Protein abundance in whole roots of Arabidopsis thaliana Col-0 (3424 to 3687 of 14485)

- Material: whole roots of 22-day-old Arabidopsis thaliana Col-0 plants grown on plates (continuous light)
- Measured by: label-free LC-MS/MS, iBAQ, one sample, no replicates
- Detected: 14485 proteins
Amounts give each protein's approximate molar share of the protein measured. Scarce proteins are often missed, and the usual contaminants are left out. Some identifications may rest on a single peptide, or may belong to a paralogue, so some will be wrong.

3424. At4g28480, DNAJ heat shock family protein; 30 ppm
3425. At1g60080, Ribosomal RNA-processing protein 43; 30 ppm
3426. STR4, Rhodanese-like domain-containing protein 4, chloroplastic; 30 ppm
3427. LIP5, Protein HOMOLOG OF MAMMALIAN LYST-INTERACTING PROTEIN 5; 30 ppm
3428. At2g15860, DUF7798 domain-containing protein; 30 ppm
3429. TTG1, Protein TRANSPARENT TESTA GLABRA 1; 30 ppm
3430. petD, Cytochrome b6-f complex subunit 4; 30 ppm
3431. At5g57950, PDZ domain-containing protein; 30 ppm
3432. At3g63260, non-specific serine/threonine protein kinase; 30 ppm
3433. At2g01600, Putative clathrin assembly protein At2g01600; 30 ppm
3434. At5g03430, FAD synthase; 30 ppm
3435. PP2A8, Protein PHLOEM PROTEIN 2-LIKE A8; 30 ppm
3436. CSN1, COP9 signalosome complex subunit 1; 30 ppm
3437. EMB1187, Probable ethanolamine kinase; 30 ppm
3438. NRPB9B, DNA-directed RNA polymerases II, IV and V subunit 9B; 30 ppm
3439. At3g13410, 2-C-methyl-D-erythritol 4-phosphate cytidylyltransferase; 30 ppm
3440. At1g79390, (thale cress) hypothetical protein; 30 ppm
3441. AT3G49990; 30 ppm
3442. At1g14710, (thale cress) hypothetical protein; 30 ppm
3443. CYP86A1, Cytochrome P450 86A1; 30 ppm
3444. PHT1-3, Probable inorganic phosphate transporter 1-3; 30 ppm
3445. PAP7, Purple acid phosphatase 7; 30 ppm
3446. UGT76E9, UDP-glycosyltransferase 76E9; 30 ppm
3447. RPN3B, 26S proteasome non-ATPase regulatory subunit 3 homolog B; 30 ppm
3448. DAD1, Dolichyl-diphosphooligosaccharide--protein glycosyltransferase subunit DAD1; 30 ppm
3449. RPL21, Large ribosomal subunit protein bL21c; 29 ppm
3450. At1g72880, AT1G72880 protein; 29 ppm
3451. At4g27270, Probable NAD(P)H dehydrogenase (quinone) FQR1-like 1; 29 ppm
3452. NHL6, NDR1/HIN1-like protein 6; 29 ppm
3453. CPSF100, Cleavage and polyadenylation specificity factor subunit 2; 29 ppm
3454. CLPP4, ATP-dependent Clp protease proteolytic subunit 4, chloroplastic; 29 ppm
3455. CML20, Probable calcium-binding protein CML20; 29 ppm
3456. RABG3C, Ras-related protein RABG3c; 29 ppm
3457. RPN2B, 26S proteasome non-ATPase regulatory subunit 1 homolog B; 29 ppm
3458. OTU5, OVARIAN TUMOR DOMAIN-containing deubiquitinating enzyme 5; 29 ppm
3459. HMGB5, High mobility group B protein 5; 29 ppm
3460. NFYC9, Nuclear transcription factor Y subunit C-9; 29 ppm
3461. At4g11060, Single-stranded DNA-binding protein, mitochondrial; 29 ppm
3462. PFD4, Prefoldin subunit 4; 29 ppm
3463. RPL4, Large ribosomal subunit protein uL4c; 29 ppm
3464. MTP1, Metal tolerance protein 1; 29 ppm
3465. At1g66530, Arginine--tRNA ligase, cytoplasmic; 29 ppm
3466. RPL2-C, Large ribosomal subunit protein uL2my, C-terminal part; 29 ppm
3467. At5g01390, J domain-containing protein; 29 ppm
3468. AT5G42000; 29 ppm
3469. RDL4, Probable cysteine protease RDL4; 29 ppm
3470. At1g51410, NAD-dependent epimerase/dehydratase domain-containing protein; 29 ppm
3471. At2g02570, Nucleic acid binding/RNA binding protein; 29 ppm
3472. RABD1, Ras-related protein RABD1; 29 ppm
3473. At1g55890, Small ribosomal subunit protein mS78 (rPPR3a); 29 ppm
3474. SARD4, Protein SAR DEFICIENT 4; 29 ppm
3475. At4g02480, Uncharacterized protein At4g02480; 29 ppm
3476. 2ODDC23.1, Homoarginine-6-hydroxylase 2-ODD-C23.1; 29 ppm
3477. AT5G16550; 29 ppm
3478. At1g04970, Putative BPI/LBP family protein At1g04970; 29 ppm
3479. At4g24160, 1-acylglycerol-3-phosphate O-acyltransferase; 29 ppm
3480. LKR/SDH, Alpha-aminoadipic semialdehyde synthase; 29 ppm
3481. NAS2, Nicotianamine synthase 2; 29 ppm
3482. At1g53645, Uncharacterized protein At1g53645; 29 ppm
3483. SAR1B, Small COPII coat GTPase SAR1B; 29 ppm
3484. OFUT15, O-fucosyltransferase 15; 29 ppm
3485. At4g10360, AT4G10360 protein; 29 ppm
3486. KAT1, 3-ketoacyl-CoA thiolase 1, peroxisomal; 29 ppm
3487. BAK1, BRASSINOSTEROID INSENSITIVE 1-associated receptor kinase 1; 29 ppm
3488. IAN9, Immune-associated nucleotide-binding protein 9; 29 ppm
3489. VPS33, Vacuolar protein-sorting-associated protein 33 homolog; 29 ppm
3490. NUP58, Nuclear pore complex protein NUP58; 29 ppm
3491. RRP5, rRNA biogenesis protein RRP5; 29 ppm
3492. AT1G25211; 29 ppm
3493. AT4G16060; 29 ppm
3494. TRS120, Trafficking protein particle complex II-specific subunit 120 homolog; 29 ppm
3495. CAR8, Protein C2-DOMAIN ABA-RELATED 8; 29 ppm
3496. SUFE1, SufE-like protein 1, chloroplastic/mitochondrial; 29 ppm
3497. CYP71B28, Cytochrome P450 71B28; 29 ppm
3498. FBA1, Fructose-bisphosphate aldolase 1, chloroplastic; 29 ppm
3499. FC1, Ferrochelatase-1, chloroplastic/mitochondrial; 29 ppm
3500. PME51, Probable pectinesterase/pectinesterase inhibitor 51; 29 ppm
3501. At3g63000, NPL4-like protein 1; 29 ppm
3502. ACA2, Calcium-transporting ATPase 2, plasma membrane-type; 29 ppm
3503. PETs, Polyprotein of EF-Ts, chloroplastic; 29 ppm
3504. AMI1, Amidase 1; 29 ppm
3505. At3g47000, Glycosyl hydrolase family protein; 28 ppm
3506. AT3G51610; 28 ppm
3507. RRP4, Exosome complex component RRP4 homolog; 28 ppm
3508. rps15, Small ribosomal subunit protein uS15c; 28 ppm
3509. RLK902, Probable inactive receptor kinase RLK902; 28 ppm
3510. RLP51, Receptor-like protein 51; 28 ppm
3511. GC5, Golgin candidate 5; 28 ppm
3512. At5g58100, Transmembrane protein; 28 ppm
3513. At3g15980, Coatomer subunit beta'-3; 28 ppm
3514. GAPA2, Glyceraldehyde-3-phosphate dehydrogenase GAPA2, chloroplastic; 28 ppm
3515. RTM2, Protein RESTRICTED TEV MOVEMENT 2; 28 ppm
3516. At4g32285, Probable clathrin assembly protein At4g32285; 28 ppm
3517. At4g10100, Molybdopterin synthase sulfur carrier subunit; 28 ppm
3518. HSP21.7, 21.7 kDa class VI heat shock protein; 28 ppm
3519. At1g29830, Uncharacterized protein; 28 ppm
3520. ACT11, Actin-11; 28 ppm
3521. MUB1, Membrane-anchored ubiquitin-fold protein 1; 28 ppm
3522. PER11, Peroxidase 11; 28 ppm
3523. XCP1, Cysteine protease XCP1; 28 ppm
3524. NFYC1, Nuclear transcription factor Y subunit C-1; 28 ppm
3525. LPR2, Multicopper oxidase LPR2; 28 ppm
3526. MBF1B, Multiprotein-bridging factor 1b; 28 ppm
3527. ARA1, L-arabinokinase; 28 ppm
3528. NDPK2, Nucleoside diphosphate kinase II, chloroplastic; 28 ppm
3529. At5g15810, tRNA (guanine(26)-N(2))-dimethyltransferase 1; 28 ppm
3530. ATS3B, Embryo-specific protein ATS3B; 28 ppm
3531. OS9, Protein OS-9 homolog; 28 ppm
3532. At1g58280, Phosphoglycerate mutase-like protein 2; 28 ppm
3533. SS1, Starch synthase 1, chloroplastic/amyloplastic; 28 ppm
3534. CLPS3, Protein CLP1 homolog; 28 ppm
3535. PTI11, PTI1-like tyrosine-protein kinase 1; 28 ppm
3536. BUB3.1, Mitotic checkpoint protein BUB3.1; 28 ppm
3537. UXS4, UDP-glucuronic acid decarboxylase 4; 28 ppm
3538. AT4G39960; 28 ppm
3539. CKX4, Cytokinin dehydrogenase 4; 28 ppm
3540. At5g07830, Heparanase-like protein 1; 28 ppm
3541. PHF1, SEC12-like protein 1; 28 ppm
3542. At1g67950, RRM domain-containing protein; 28 ppm
3543. SF1, Splicing factor-like protein 1; 28 ppm
3544. IQD2, Protein IQ-DOMAIN 2; 28 ppm
3545. At2g34300, Probable methyltransferase PMT25; 28 ppm
3546. GAMMACAL2, Gamma carbonic anhydrase-like 2, mitochondrial; 28 ppm
3547. STP4, Sugar transport protein 4; 28 ppm
3548. At5g12950, Proline-tRNA ligase (DUF1680); 28 ppm
3549. At5g11340, Acyl-CoA N-acyltransferases (NAT) superfamily protein; 28 ppm
3550. FAB2, Stearoyl-[acyl-carrier-protein] 9-desaturase 7, chloroplastic; 28 ppm
3551. MOCS3, Adenylyltransferase and sulfurtransferase MOCS3; 28 ppm
3552. At4g12340, AT4g12340/T4C9_180; 28 ppm
3553. At3g25150, AT3g25150/MJL12_9; 28 ppm
3554. AL7, PHD finger protein ALFIN-LIKE 7; 28 ppm
3555. At2g37230, Large ribosomal subunit protein mL102 (rPPR5); 28 ppm
3556. APP2, Aminopeptidase P2; 28 ppm
3557. At2g38580, Mitochondrial ATP synthase D chain-related protein; 28 ppm
3558. RPP1C, Large ribosomal subunit protein P1y; 28 ppm
3559. RPL9, Large ribosomal subunit protein bL9c; 28 ppm
3560. NPSN13, Novel plant SNARE 13; 28 ppm
3561. At5g24760, Alcohol dehydrogenase-like 6; 28 ppm
3562. APY2, Apyrase 2; 28 ppm
3563. At5g43580, Uncharacterized protein At5g43580; 28 ppm
3564. TAT, Tyrosine aminotransferase; 28 ppm
3565. UGT84A2, UDP-glycosyltransferase 84A2; 28 ppm
3566. TPS5, Alpha,alpha-trehalose-phosphate synthase [UDP-forming] 5; 28 ppm
3567. SOT12, Cytosolic sulfotransferase 12; 28 ppm
3568. At5g04885, Uncharacterized protein At5g04885; 28 ppm
3569. AT5G54940; 28 ppm
3570. CIPK23, CBL-interacting serine/threonine-protein kinase 23; 28 ppm
3571. DBR1, Lariat debranching enzyme; 28 ppm
3572. SEC15B, Exocyst complex component SEC15B; 28 ppm
3573. At2g28430, At2g28430/T1B3.5; 28 ppm
3574. At3g02900, Low-density receptor-like protein; 27 ppm
3575. At4g22530, S-adenosyl-L-methionine-dependent methyltransferases superfamily protein; 27 ppm
3576. CESA3, Cellulose synthase A catalytic subunit 3 [UDP-forming]; 27 ppm
3577. At4g39820, Uncharacterized protein At4g39820; 27 ppm
3578. SRK2D, Serine/threonine-protein kinase SRK2D; 27 ppm
3579. At3g12370, Large ribosomal subunit protein uL10c; 27 ppm
3580. ERDJ2B, DnaJ protein ERDJ2B; 27 ppm
3581. At2g46780, RRM domain-containing protein; 27 ppm
3582. CRRSP38, Cysteine-rich repeat secretory protein 38; 27 ppm
3583. PPR336, Small ribosomal subunit protein mS86 (rPPR1); 27 ppm
3584. URE, Urease; 27 ppm
3585. At3g19240, Dem protein; 27 ppm
3586. LARP6A, La-related protein 6A; 27 ppm
3587. PCR8, Protein PLANT CADMIUM RESISTANCE 8; 27 ppm
3588. At1g03210, Uncharacterized protein; 27 ppm
3589. UXS5, UDP-glucuronic acid decarboxylase 5; 27 ppm
3590. KIN7E, Kinesin-like protein KIN-7E; 27 ppm
3591. At4g08310, AT4G08310 protein; 27 ppm
3592. At1g29840, Alpha/beta-Hydrolases superfamily protein; 27 ppm
3593. At3g25545, AT3g25550/MWL2_17; 27 ppm
3594. At1g07040, 2-oxoadipate dioxygenase/decarboxylase, chloroplastic; 27 ppm
3595. At1g28400, F3M18.16; 27 ppm
3596. RPI1, Probable ribose-5-phosphate isomerase 1; 27 ppm
3597. GAT1, Thioredoxin M3, chloroplastic; 27 ppm
3598. NADKC, Calmodulin calcium-dependent NAD kinase; 27 ppm
3599. CAS, Calcium sensing receptor, chloroplastic; 27 ppm
3600. RPS9C, Small ribosomal subunit protein uS4y; 27 ppm
3601. CYP74A, Allene oxide synthase, chloroplastic; 27 ppm
3602. THAS1, Thalianol synthase 1; 27 ppm
3603. At5g17060, ADP-ribosylation factor; 27 ppm
3604. GC6, Golgin candidate 6; 27 ppm
3605. At4g09520, Uncharacterized protein AT4g09520; 27 ppm
3606. At1g36050, Uncharacterized protein At1g36050; 27 ppm
3607. NRPB8A, DNA-directed RNA polymerases II and V subunit 8A; 27 ppm
3608. AER, NADPH-dependent oxidoreductase 2-alkenal reductase; 27 ppm
3609. At4g27450, (thale cress) hypothetical protein; 27 ppm
3610. AHL13, AT-hook motif nuclear-localized protein 13; 27 ppm
3611. RAD52-1, DNA repair RAD52-like protein 1, mitochondrial; 27 ppm
3612. EHD1, EH domain-containing protein 1; 27 ppm
3613. HSP90-1, Heat shock protein 90-1; 27 ppm
3614. CUL4, Cullin-4; 27 ppm
3615. At1g19600, At1g19600; 27 ppm
3616. MNS3, Mannosyl-oligosaccharide 1,2-alpha-mannosidase MNS3; 27 ppm
3617. ERD6, Sugar transporter ERD6; 27 ppm
3618. MVD2, Diphosphomevalonate decarboxylase MVD2, peroxisomal; 27 ppm
3619. At1g21090, (thale cress) hypothetical protein; 27 ppm
3620. At3g07180, GPI transamidase component PIG-S-like protein; 27 ppm
3621. RCE1, NEDD8-conjugating enzyme Ubc12; 27 ppm
3622. RH14, DEAD-box ATP-dependent RNA helicase 14; 27 ppm
3623. SYP51, Syntaxin-51; 27 ppm
3624. CuAOgamma1, Amine oxidase [copper-containing] gamma 1; 27 ppm
3625. APR3, 5'-adenylylsulfate reductase 3, chloroplastic; 27 ppm
3626. ILR1, IAA-amino acid hydrolase ILR1; 27 ppm
3627. LARP1A, La-related protein 1A; 27 ppm
3628. ARAC10, Rac-like GTP-binding protein ARAC10; 27 ppm
3629. MSRB9, Peptide methionine sulfoxide reductase B9; 27 ppm
3630. AAE17, Probable acyl-activating enzyme 17, peroxisomal; 27 ppm
3631. rps4, Small ribosomal subunit protein uS4c; 27 ppm
3632. ZEU1, Thymidylate kinase; 27 ppm
3633. At1g10510, Emb2004; 27 ppm
3634. DGS1, Protein DGS1, mitochondrial; 27 ppm
3635. IMK2, Probably inactive leucine-rich repeat receptor-like protein kinase IMK2; 27 ppm
3636. MNS1, Mannosyl-oligosaccharide 1,2-alpha-mannosidase MNS1; 27 ppm
3637. GNL1, ARF guanine-nucleotide exchange factor GNL1; 27 ppm
3638. At4g26965, NADH dehydrogenase [ubiquinone] 1 alpha subcomplex subunit 12; 27 ppm
3639. At4g08320, TPR8; 27 ppm
3640. At2g20330, At2g20330/F11A3.12; 27 ppm
3641. LTPG13, Non-specific lipid transfer protein GPI-anchored 13; 27 ppm
3642. At1g16790, At1g16790; 27 ppm
3643. At4g26130, AT4g26130/F20B18_240; 27 ppm
3644. PFD6, Prefoldin subunit 6; 27 ppm
3645. At1g65030, At1g65030; 27 ppm
3646. At5g24490, 30S ribosomal protein; 27 ppm
3647. ATE1; 27 ppm
3648. At1g75170, Sec14p-like phosphatidylinositol transfer family protein; 27 ppm
3649. NCER2, Neutral ceramidase 2; 27 ppm
3650. P4H7, Probable prolyl 4-hydroxylase 7; 27 ppm
3651. DIR2, Dirigent protein 2; 27 ppm
3652. PAT24, Protein S-acyltransferase 24; 27 ppm
3653. SPP1, Probable sucrose-phosphatase 1; 27 ppm
3654. VCL1, Protein VACUOLELESS1; 27 ppm
3655. RPS2D, Small ribosomal subunit protein uS5w; 27 ppm
3656. At4g12790, GPN-loop GTPase 3; 27 ppm
3657. At5g14450, GDSL esterase/lipase At5g14450; 26 ppm
3658. At3g03150, (thale cress) hypothetical protein; 26 ppm
3659. TDX, TPR repeat-containing thioredoxin TDX; 26 ppm
3660. CYP79F2, Hexahomomethionine N-hydroxylase; 26 ppm
3661. AIR3, Subtilisin-like protease SBT5.3; 26 ppm
3662. At1g19110, Inter-alpha-trypsin inhibitor heavy chain-like protein; 26 ppm
3663. At1g20970, Calponin-like domain protein; 26 ppm
3664. CURT1D, Protein CURVATURE THYLAKOID 1D, chloroplastic; 26 ppm
3665. CYP21-2, Peptidyl-prolyl cis-trans isomerase CYP21-2; 26 ppm
3666. VPS41, Vacuolar protein sorting-associated protein 41 homolog; 26 ppm
3667. At1g29320, At1g29320; 26 ppm
3668. CBSCBSPB3, CBS domain-containing protein CBSCBSPB3; 26 ppm
3669. MAG5, Protein transport protein SEC16A homolog; 26 ppm
3670. UGT91A1, UDP-glycosyltransferase 91A1; 26 ppm
3671. REP, Rab escort protein 1; 26 ppm
3672. APUM2, Pumilio homolog 2; 26 ppm
3673. ACA7, Putative calcium-transporting ATPase 7, plasma membrane-type; 26 ppm
3674. CSN7, COP9 signalosome complex subunit 7; 26 ppm
3675. At5g45160, Protein ROOT HAIR DEFECTIVE 3 homolog 2; 26 ppm
3676. At1g65985, Uncharacterized protein At1g65985; 26 ppm
3677. RPL24A, Large ribosomal subunit protein eL24z; 26 ppm
3678. OMA1, Mitochondrial metalloendopeptidase OMA1; 26 ppm
3679. WEB1, Protein WEAK CHLOROPLAST MOVEMENT UNDER BLUE LIGHT 1; 26 ppm
3680. OEP37, Outer envelope pore protein 37, chloroplastic; 26 ppm
3681. TOC132, Translocase of chloroplast 132, chloroplastic; 26 ppm
3682. At2g01410, NHL domain-containing protein; 26 ppm
3683. BSK2, Serine/threonine-protein kinase BSK2; 26 ppm
3684. ACBP1, Acyl-CoA-binding domain-containing protein 1; 26 ppm
3685. OVA6, Proline--tRNA ligase, chloroplastic/mitochondrial; 26 ppm
3686. LSM5, Sm-like protein LSM5; 26 ppm
3687. At5g38840, FHA domain-containing protein; 26 ppm